# Tricin 5-O-glucoside

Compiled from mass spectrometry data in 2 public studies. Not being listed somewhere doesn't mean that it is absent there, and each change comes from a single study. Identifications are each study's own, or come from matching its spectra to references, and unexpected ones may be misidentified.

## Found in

  seed (Oryza sativa) [1 study]
  leaf (Zea mays) [1 study]

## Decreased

  10 vs 7 days after flowering, cultivar Qingfengai — developing grains of field-grown Oryza sativa — 1.7-fold (n=4)